== Fecal metabolites of male C57BL/6 mice after five weeks of doxorubicin versus saline, positive ion mode ==

Male C57BL/6 mice were given intraperitoneal doxorubicin (5 mg/kg) or saline weekly for five weeks, and their feces were profiled. Doxorubicin is an anthracycline anticancer drug that inhibits topoisomerase II and causes oxidative stress, with cumulative damage to the heart as its main limitation. The study links such cardiotoxicity to changes in the gut microbiota and its metabolites.

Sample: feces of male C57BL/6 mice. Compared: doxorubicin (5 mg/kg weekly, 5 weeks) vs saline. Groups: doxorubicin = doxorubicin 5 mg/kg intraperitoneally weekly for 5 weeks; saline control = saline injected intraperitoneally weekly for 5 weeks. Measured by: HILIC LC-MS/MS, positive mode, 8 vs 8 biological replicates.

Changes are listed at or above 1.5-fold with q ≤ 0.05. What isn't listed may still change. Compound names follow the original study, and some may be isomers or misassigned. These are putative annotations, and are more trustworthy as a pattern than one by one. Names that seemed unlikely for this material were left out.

Of 136 compounds compared, 8 were higher and 7 lower in “doxorubicin” than in “saline control”.

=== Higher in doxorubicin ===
  DG 18:2_18:2 [5.3-fold, 8/8 agree]
  DG 16:0_18:1 [3.4-fold, 8/8 agree]
  Leu-Phe [3-fold, 8/8 agree]
  LPC 18:1 [2.8-fold, 7/8 agree]
  Tyrosine [2.1-fold, 8/8 agree]
  SM 34:1;O2 [2.1-fold, 8/8 agree]
  Ala-Ala [2.1-fold, 8/8 agree]
  Cholesterol [1.8-fold, 8/8 agree]

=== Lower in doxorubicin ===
  N6,N6,N6-Trimethyllysine [3.3-fold, 8/8 agree]
  MG 16:0 [2.4-fold, 7/8 agree]
  Val-Val [2-fold, 8/8 agree]
  Ser-Val [1.9-fold, 8/8 agree]
  Genistin [1.9-fold, 8/8 agree]
  LPC 16:0 [1.8-fold, 7/8 agree]
  Pyridoxamine [1.8-fold, 7/8 agree]

Diacylglycerols (DG 18:2_18:2 and DG 16:0_18:1), sphingomyelin SM 34:1;O2 and cholesterol are higher in feces from doxorubicin-treated mice. The lysophospholipids do not move together: LPC 18:1 is higher while LPC 16:0 is lower. Soy-derived genistin is lower.